Plasma metabolites in COVID-19 convalescents with faded antibodies compared with healthy adults (Homo sapiens)

Fasting EDTA plasma from recovered COVID-19 patients whose anti-RBD IgG had rapidly faded by 40 to 70 days after symptom onset was compared with plasma from healthy adults never infected with SARS-CoV-2. Metabolites were quantified with a targeted UPLC-MS/MS panel against calibration standards. Gly-Pro is a dipeptide released when dipeptidyl peptidase 4 (DPP4) cleaves peptides, and long-chain acylcarnitines are intermediates of fatty acid oxidation.

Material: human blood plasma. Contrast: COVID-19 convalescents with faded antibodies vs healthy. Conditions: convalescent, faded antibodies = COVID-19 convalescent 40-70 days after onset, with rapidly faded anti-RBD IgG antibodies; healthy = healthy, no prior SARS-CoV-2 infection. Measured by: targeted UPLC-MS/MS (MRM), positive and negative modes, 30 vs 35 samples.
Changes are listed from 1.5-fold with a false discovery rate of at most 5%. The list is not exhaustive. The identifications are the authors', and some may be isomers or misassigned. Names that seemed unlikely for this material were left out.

Of 147 compounds compared, 4 were higher and 4 lower in “convalescent, faded antibodies” than in “healthy”.

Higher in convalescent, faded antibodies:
Gly-Pro: 5.1-fold
AMP: 2.7-fold
Xylulose: 2.4-fold
Heptadecanoic acid: 1.7-fold

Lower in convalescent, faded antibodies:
CAR 18:1: 2.2-fold
CAR 18:2: 2.2-fold
Indole-3-propionic acid: 2-fold
alpha-Linolenic acid: 1.5-fold

Gly-Pro shows the largest rise. The long-chain acylcarnitines CAR 18:1 and CAR 18:2 are both lower. Plasma AMP can be affected by how blood is handled before separation, so its rise deserves caution, and the healthy donors were hospital and laboratory staff not described as matched to the patients.